# Metabolites in citrated blood plasma from middle-aged and older adults in an English population cohort (rows 1–323 of 647)

Blood was drawn in the mid-1990s from men and women aged 40 to 79 who were taking part in a population cohort in Norfolk, UK, set up to study diet, lifestyle and cancer. Most participants had not fasted. Citrated plasma was stored frozen for long periods and then profiled with a broad untargeted liquid chromatography–tandem mass spectrometry platform. The measurements were gathered to map how inherited genetic variation shapes circulating metabolite levels.

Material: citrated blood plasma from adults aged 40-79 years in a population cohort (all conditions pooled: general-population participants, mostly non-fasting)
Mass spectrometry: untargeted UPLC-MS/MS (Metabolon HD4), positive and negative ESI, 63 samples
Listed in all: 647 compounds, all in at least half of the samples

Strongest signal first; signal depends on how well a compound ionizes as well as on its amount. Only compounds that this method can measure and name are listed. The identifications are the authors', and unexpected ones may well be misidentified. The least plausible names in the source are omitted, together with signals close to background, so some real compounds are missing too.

Palmitic acid; Oleic acid or Vaccenic acid; Stearic acid; Glutamine; Linoleic acid; Proline; Glucose; Lactic acid; Leucine; Carnitine; Valine; PC 16:0_18:2; Phenylalanine; Isoleucine; Lysine; Threonic acid.
PC 18:0_18:2 (tentative); Malonic acid; Arginine; Betaine; PC 16:0_18:1; Alanine; Creatinine; Glycerophosphocholine; Creatine; LPC 16:0; Glutamic acid; Palmitoleic acid; Urea; Myristic acid; Threonine; Tryptophan.
Citrulline; PC 16:0_20:4; Ornithine; p-Cresol sulfate; Uric acid; Aconitic acid; SM 34:1;O2; Tyrosine; Methionine; Arachidonic acid; Stachydrine; CMPF; PC 18:0_20:4; PC 16:0_22:6; CAR 2:0; Erythronic acid (tentative).
LPC 18:2; Hypoxanthine; Asparagine; Choline; Docosahexaenoic acid; 1,5-Anhydroglucitol; LPC 18:0; FA 18:3; Cholesterol; SM 18:1;O2/22:1 or SM 18:2;O2/22:0 or SM 16:1;O2/24:1 (tentative); PC 18:0_18:1; Pentadecanoic acid; Serine; LPC 18:1; SM 42:3;O2 (tentative); PC 18:0_20:3 (tentative).
PC 18:1_18:2 (tentative): detected in 42 of 63; Taurine; Lauric acid; Glycine; Pyroglutamine (tentative); Ketoleucine; PC 38:5 (tentative); Pyroglutamic acid; PC 16:0_20:5 (tentative); Heptadecanoic acid; FA 20:3; Phosphate; SM 38:1;O2 (tentative); PC 18:0_22:6; Hippuric acid; MG 18:1.
1-Methylhistidine; alpha-Tocopherol; 2-Hydroxypalmitic acid; FA 20:1; SM 18:1;O2/18:0; Histidine; MG 18:2; 3-Methyl-2-oxovaleric acid; Caffeine; MG 16:0; SM 18:2;O2/16:0 or SM 18:1;O2/16:1 (tentative); PC 18:2_18:2; Phenol sulfate; Sulfate (tentative); trans-4-Hydroxyproline; 15-Methylpalmitic acid.
Trigonelline; Theobromine; FA 17:1; Inosine: detected in 61 of 63; 2-Oxoglutaric acid; Indoxyl sulfate; Dehydroepiandrosterone sulfate; LPC 20:4 (tentative); 2-Aminobutyric acid; SM 18:1;O2/14:0 or SM 16:1;O2/16:0 (tentative); FA 14:1; Quinic acid; Capric acid; Glyceric acid; LPC 16:0 (tentative); Oleamide.
FA 20:2: detected in 61 of 63; gamma-Glu-Gln; EPA; PC 18:0/20:5 or PC 16:0/22:5 (tentative): detected in 62 of 63; ADMA or SDMA; Nonanoic acid; Catechol sulfate; FA 22:5; PC 16:0_16:1 (tentative); 2-Hydroxybutyric acid or 2-Hydroxyisobutyric acid; 2-Piperidone; N-Methylproline; Arachidic acid; Pyruvic acid; Pipecolic acid; Arabonic acid or Xylonic acid.
PC 16:0_16:0; Caprylic acid; Citramalic acid; Ribonic acid; Deoxycarnitine; Homoarginine; SM 18:1;O2/18:1 or SM 18:2;O2/18:0; PC 17:0_18:2 (tentative); Dimethylglycine; Phenylacetylglutamine; Trimethylamine N-oxide; Isocitric acid; Gluconic acid; SM 38:2;O2 (tentative); Fructose; PC 18:0_22:5 (tentative).
2-Hydroxystearic acid; DG 18:1_18:2; Malic acid; PC P-16:0/18:2 (tentative); SM 18:0;O2/16:0 (tentative); FA 19:1; PC 18:2_20:4 (tentative): detected in 53 of 63; 3-Methyl-2-oxobutanoic acid; LPC 20:3 (tentative); PC O-16:0/20:4 (tentative); N6,N6,N6-Trimethyllysine; 3-Hydroxybutyric acid; PE 18:0_18:2 (tentative); LPC 18:2 (tentative); Pregnenediol disulfate (tentative): detected in 62 of 63; Phytanic acid.
FA 22:4: detected in 54 of 63; LPC 22:6 (tentative); Androsterone sulfate; CAR 3:0; PC 18:1_22:6 (tentative); PE P-18:0/20:4 (tentative); Thioproline; Citraconic acid or Glutaconic acid; Succinic acid; 3-Hydroxypyridine sulfate; Aspartic acid; Glycerol; Retinol; Kynurenine; PC P-16:0/20:4 (tentative); LPC 16:1 (tentative).
2-Hydroxy-3-methylbutyric acid; PC 14:0_18:2 (tentative); LPI 18:0; PC 17:0_18:1 (tentative); LPI 20:4 (tentative); Gulonic acid (tentative): detected in 61 of 63; PE 18:0_20:4; myo-Inositol; SM 35:1;O2; Bilirubin; Benzoic acid; 4-Methylcatechol sulfate; PC 33:1 (tentative); Indolelactic acid; Ethylmalonic acid; FA 22:1.
PC 38:2 (tentative): detected in 50 of 63; PC 15:0_18:2 (tentative); 3-Hydroxyisobutyric acid: detected in 62 of 63; FA 11:1; N-Acetylserine; LPE 18:2 (tentative); MG 16:1 (tentative); Theophylline; Cystine; Hypaphorine: detected in 61 of 63; Chenodeoxycholic acid: detected in 48 of 63; Caproic acid; LPC 18:1 (tentative); Glycerophosphoethanolamine; 5-Acetylamino-6-amino-3-methyluracil; LPC 17:0.
Heptanoic acid; PC 16:0_18:0; CAR 18:1; Deoxycholic acid: detected in 49 of 63; Oxalic acid; 4-Hydroxyphenyllactic acid; Nonadecanoic acid; PC P-16:0/18:1 (tentative); Fumaric acid; Xanthine; Mannose; PE P-16:0/20:4 (tentative); Epiandrosterone sulfate: detected in 62 of 63; MG 14:0; PE P-18:0/18:2 (tentative); PC 14:0_16:0.
Tricarballylic acid; Glycocholenic acid sulfate (tentative); LacCer 18:1;O2/16:0; N1-Methyl-2-pyridone-5-carboxamide; Sulfolithocholylglycine (tentative); LPC 20:5 (tentative); beta-Alanine; Pro-Hyp; DG 16:0_18:2 (tentative); PC 18:1_20:2 (tentative); 3-Aminoisobutyric acid; Guanidoacetic acid; Uridine; 3-Hydroxy-3-methylglutaric acid; CAR 16:0; 7alpha-Hydroxy-3-oxo-4-cholestenoic acid.
PE 16:0_22:6 (tentative); Pregnane steroid monosulfate (tentative); 1,2,3-Benzenetriol sulfate; LPC 14:0; LPE 20:4 (tentative); PC 17:0_20:4 (tentative); Acetylglycine; 3-Methoxycatechol sulfate; CAR 10:0; LPI 18:2 (tentative); Mannitol or Sorbitol; LPE 18:0; Paraxanthine; FA 12:1: detected in 61 of 63; gamma-Glu-Gly; PC P-18:0/18:2 (tentative): detected in 60 of 63.
Imidazolelactic acid; CAR 8:0; CAR 10:1; 13-HODE or 9-HODE; Methionine sulfoxide; PC P-16:0/16:0 (tentative); PE 16:0_18:2; Maleic acid; 3-Methylcatechol sulfate; Methylsuccinic acid; Ascorbic acid: detected in 60 of 63; Cysteine; PC P-16:0/22:6 (tentative); Allantoin; Pantothenic acid; PE P-18:0/22:6 (tentative).
LPI 18:1 (tentative); CAR 18:2 (tentative); Palmitamide; MG 20:4; PE 18:0_22:6 (tentative); Guaiacol sulfate; Isobutyrylcarnitine; PI 18:0_20:4; Stearidonic acid: detected in 62 of 63; LPE 22:6 (tentative); 4-Vinylphenol sulfate; Caffeic acid sulfate; Isovalerylcarnitine; CAR 4:0: detected in 61 of 63; LPE 18:1; PC 14:0_20:4 (tentative).
Glycocholic acid; 17-Methylstearic acid; 5alpha-Androstane-3beta,17beta-diol disulfate; LPC P-16:0 (tentative); LPC 15:0 (tentative); LPE 16:0; Indole-3-propionic acid: detected in 62 of 63; PE P-16:0/22:6 (tentative); 3-Hydroxyisovaleric acid; Cer 18:1;O2/16:0; PC P-18:0/20:4; N-Acetylalanine; Glucuronic acid; PE 16:0_20:4 (tentative); PC 18:1_22:5 (tentative); Indole-3-acetic acid.
Linoleamide; Palmitoylcholine; PC 16:1_22:6 (tentative): detected in 62 of 63; 4-Pyridoxic acid; Phosphocholine; LPI 16:0 (tentative); LPA 18:2 (tentative); N-Acetylglucosamine or N-Acetylgalactosamine: detected in 62 of 63; 7-Methylguanine; CAR 14:1 (tentative); LPC 22:5 (tentative): detected in 62 of 63; PC 18:2_22:6 (tentative); PE 18:0_18:1; CAR 12:0; SM 32:2;O2 (tentative); N-Acetylthreonine.
LPC O-16:0; LPC 18:3 (tentative); 1-Methylxanthine.

Amino acids, long-chain free fatty acids and phosphatidylcholines make up much of the top of the list. Diet- and gut-microbe-derived compounds also rank high, as expected for non-fasting, free-living people: p-cresol sulfate, CMPF (a furan fatty acid metabolite linked to fish intake), stachydrine (abundant in citrus) and caffeine. Signal intensity depends on how well each compound ionizes, so ranks are only a rough guide when comparing different chemical classes.